== Small molecules in mock-infected human A549 lung adenocarcinoma cells (negative-ion LC-MS) ==

A549 cells come from a human lung adenocarcinoma and are widely used as a model of alveolar epithelial cells, including in influenza research. These cells were mock-infected as controls for an influenza A virus infection experiment. Their extracts were profiled by untargeted reverse-phase LC-MS in negative ion mode, which favours acidic compounds such as organic acids, nucleotides and phospholipids.

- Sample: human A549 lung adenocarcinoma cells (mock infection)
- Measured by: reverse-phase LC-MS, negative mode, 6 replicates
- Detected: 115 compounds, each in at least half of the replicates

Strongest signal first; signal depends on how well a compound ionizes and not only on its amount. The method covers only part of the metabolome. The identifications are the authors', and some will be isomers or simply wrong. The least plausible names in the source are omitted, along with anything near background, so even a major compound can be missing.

Glutathione disulfide; UDP-N-acetylglucosamine; Palmitic acid; Cysteine-glutathione disulfide; UDP-glucuronic acid; Citric acid; Glutamic acid; Glutamine; Leucine; UDP-glucose; Phenylalanine; N-Acetylaspartic acid; Taurine; Histidine; Tyrosine; Malic acid; Inosine; Oleic acid.
myo-Inositol; Pantothenic acid; Mannose 6-phosphate; Linoleic acid; Tryptophan; Valine; Aspartic acid; Methionine; Proline; Myristic acid; gamma-Glu-Glu; Lactic acid; Isocitric acid; Lauric acid; N-Acetylglucosamine 6-phosphate; Glutathione; Threonine; Glycerophosphoethanolamine.
Uridine; UMP; Adenine; Glycine; Cholesterol sulfate; Val-Ile; N-Acetylglutamic acid; 3-Hydroxy-3-methylglutaric acid; CMP-N-acetylneuraminic acid; ADP; Leu-Thr; Leu-Leu; Asparagine; LPS 18:1; ATP; Succinic acid; Cystathionine; FA 20:3.
Serine; Docosahexaenoic acid; ADP-ribose; 2-Phosphoglyceric acid; Val-Ala; S-Adenosylhomocysteine; NAD+; UDP-xylose; Pyridoxal; Phe-Ser; Pro-Asp; Glycerophosphoric acid; Ophthalmic acid; PE 18:0_18:2; UTP; Val-Phe; UDP; Val-Lys.
Val-Asp; GDP-fucose; 6-Phosphogluconic acid; PE 16:0_18:2; Cystine; Leu-His; PG 16:0_18:2; CDP; Xanthine; Uracil; Sedoheptulose 7-phosphate; N-Acetylmannosamine; GDP-mannose; 2-Oxoadipic acid; NADH; LPE 18:2; NADP+; Ribulose 5-phosphate.
3-Methyl-2-oxobutanoic acid; GDP; Pyridoxal 5'-phosphate; Val-Asn; LPA 18:1; GMP; PE O-16:0/18:1; PE P-16:0/22:6; Glycerophosphocholine; Leu-Arg; PI 38:4; GTP; PE 16:1_16:1; PE 16:0_20:4; PS 18:1_18:1; PI 34:2; PE P-16:0/16:1; PE P-18:1/22:6.
PI 38:5; PC 38:4; PS 34:2; PI 36:3; PA 16:0_18:2; Phe-Lys; PI 38:6.

Glutathione disulfide, nucleotide sugars such as UDP-N-acetylglucosamine, UDP-glucuronic acid and UDP-glucose, and free amino acids and fatty acids dominate the list. Glutathione disulfide far outranks reduced glutathione, and some of it may have formed by oxidation during extraction.